**Metabolites on cervicovaginal fluid swabs from pregnant women at high risk of preterm birth, DESI-MS negative mode**

Cervicovaginal fluid was collected on swabs from pregnant women at high risk of spontaneous preterm birth at several points from early pregnancy to delivery. Some women took LACTIN-V, a vaginal live biotherapeutic containing Lactobacillus crispatus strain CTV-05, and others were untreated controls; all samples are pooled here. The swabs were analysed directly, without extraction, by desorption electrospray ionisation mass spectrometry in negative ion mode. Compound names are putative annotations made by accurate mass, supported in part by fragmentation spectra.

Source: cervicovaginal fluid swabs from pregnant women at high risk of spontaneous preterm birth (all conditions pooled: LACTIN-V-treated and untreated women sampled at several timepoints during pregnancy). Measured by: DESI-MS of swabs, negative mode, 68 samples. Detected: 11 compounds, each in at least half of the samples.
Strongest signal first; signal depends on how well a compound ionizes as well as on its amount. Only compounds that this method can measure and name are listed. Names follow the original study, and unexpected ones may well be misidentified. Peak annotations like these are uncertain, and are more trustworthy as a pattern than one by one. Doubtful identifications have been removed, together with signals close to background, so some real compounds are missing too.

  LPE 18:1
  PS 18:0_18:1
  PS 16:0_18:1
  LPE 18:2
  LPE 20:4
  PG 18:1_18:2
  PI 18:0_20:4
  Glutamic acid
  Pyroglutamic acid
  Aspartic acid
  Leucine

The list is dominated by glycerophospholipids, mainly lysophosphatidylethanolamines (18:1, 18:2, 20:4) and phosphatidylserines with 18:1 chains, alongside phosphatidylglycerol and an arachidonoyl-containing phosphatidylinositol. These membrane lipids most likely come from shed epithelial cells and microbes on the swab. Only a small set of annotated features is covered, and signal in direct desorption ionisation depends strongly on how readily each compound ionises, so intensities are not a guide to relative amounts. The samples include repeated swabs from the same women at different timepoints, so they are not all independent individuals.